**Inositol pentakisphosphate**

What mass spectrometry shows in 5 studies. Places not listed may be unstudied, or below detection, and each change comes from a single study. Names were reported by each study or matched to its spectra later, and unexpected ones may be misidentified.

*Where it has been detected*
taproot (Beta vulgaris)	1 study
seed (Medicago truncatula)	1 study
MSIE cells (Mus musculus)	1 study
cecal contents (Mus musculus)	1 study
glandular trichome (Solanum habrochaites)	1 study
glandular trichome (Solanum lycopersicum)	1 study